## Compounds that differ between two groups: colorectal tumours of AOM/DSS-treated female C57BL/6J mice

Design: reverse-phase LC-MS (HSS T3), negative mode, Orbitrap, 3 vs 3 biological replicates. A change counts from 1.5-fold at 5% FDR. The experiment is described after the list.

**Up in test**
Murideoxycholic acid: 7.2x, q=4e-06; PC 36:4: 6.7x, q=0.001; PA 38:4: 5.5x, q=0.04; PE 16:0_16:0: 5.1x, q=0.02; Taurodeoxycholic acid: 4.7x, q=0.02; PE 16:0_18:1: 4.7x, q=0.01; 12-Ketodeoxycholic acid: 4.4x, q=0.02; PE P-18:0/20:4: 3.1x, q=0.01; PG 34:0: 2.5x, q=0.03; LPE 20:4: 1.9x, q=0.005.
LPI 20:4: 1.7x, q=0.05; Guanosine: 1.5x, q=0.05.

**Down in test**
Cer 18:1;O2/16:0: 20x, q=0.005; PE 16:0_18:2: 6.9x, q=0.03; PG 18:0_18:2: 5.4x, q=0.0002; PG 16:0_18:1: 4x, q=0.02; PI 18:0_20:4: 3.7x, q=0.04; PG 18:0_18:1: 2.4x, q=0.001; 6-Phosphogluconic acid: 2x, q=0.01; 3-Hydroxybutyric acid: 1.8x, q=0.0008; Indolelactic acid: 1.7x, q=0.009; Glucosamine 6-phosphate: 1.6x, q=0.005; CMP: 1.6x, q=0.005.

What differed: Faecalibacterium prausnitzii plus Peptostreptococcus stomatis vs no bacterial intervention. Mice with colorectal tumours induced by azoxymethane and dextran sulfate sodium were given both Faecalibacterium prausnitzii and Peptostreptococcus stomatis, or no bacteria. Tumour metabolites were compared by untargeted negative-mode LC-MS. F. prausnitzii is a butyrate-producing commensal generally regarded as anti-inflammatory. P. stomatis is an oral anaerobe associated with colorectal cancer.

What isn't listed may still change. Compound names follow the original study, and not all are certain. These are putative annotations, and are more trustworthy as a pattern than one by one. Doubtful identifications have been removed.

Secondary and microbially modified bile acids (murideoxycholic, taurodeoxycholic and 12-ketodeoxycholic acid) are higher, though bile acids in tumour tissue may partly come from adhering luminal contents. Ceramide Cer 18:1;O2/16:0 falls nearly twentyfold, and several phosphatidylglycerols are lower.